**Metabolites detected in rat brain after sham surgery (positive-ion LC-MS)**

Brains were collected from sham-operated rats, which went through the surgery of a stroke model without having the middle cerebral artery blocked. Extracts were profiled by untargeted reverse-phase LC-MS in positive ion mode, which favours amino acids, amines, carnitines and choline-containing lipids.

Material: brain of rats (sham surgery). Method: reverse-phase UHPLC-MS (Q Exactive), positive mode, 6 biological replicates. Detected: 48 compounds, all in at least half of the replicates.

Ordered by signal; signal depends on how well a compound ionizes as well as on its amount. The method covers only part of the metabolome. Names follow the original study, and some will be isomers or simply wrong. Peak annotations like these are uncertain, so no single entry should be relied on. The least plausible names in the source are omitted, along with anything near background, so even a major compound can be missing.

* SM 18:0;O2/18:1
* Nicotinamide
* Isoleucine
* PC 16:0_18:1
* Glutamic acid
* PC 16:0_16:0
* LPC 18:1
* Carnitine
* Proline
* Creatinine
* LPE 18:0
* Tyrosine
* PC 18:1_20:3
* Methionine
* N-Acetylaspartylglutamic acid
* PC 18:0_18:1
* LPE 20:4
* Lysine
* Palmitoylethanolamide
* Histidine
* CAR 16:0
* Deoxycarnitine
* CAR 18:1
* Spermidine
* Sphinganine
* Phenylalanine
* Adenine
* Glutathione
* 4-Guanidinobutanoic acid
* Adenosine
* Cytidine
* PC 18:1_20:4
* PC 16:0_22:5
* Pyridoxamine
* Oleamide
* GMP
* Ureidopropionic acid
* Glycerophosphocholine
* S1P
* Homocarnosine
* PC P-16:0_18:1
* 1-Methylhistamine
* CAR 5:0
* Oleoyl ethanolamide
* S-Adenosylhomocysteine
* Vanylglycol
* Kynurenine
* CAR 4:0

Membrane lipids rich in choline, such as sphingomyelin, phosphatidylcholines and lysophosphatidylcholine, sit near the top alongside nicotinamide and amino acids including glutamate, isoleucine and proline. Brain-specific compounds such as N-acetylaspartylglutamate and homocarnosine are also detected, as is the noradrenaline metabolite vanylglycol.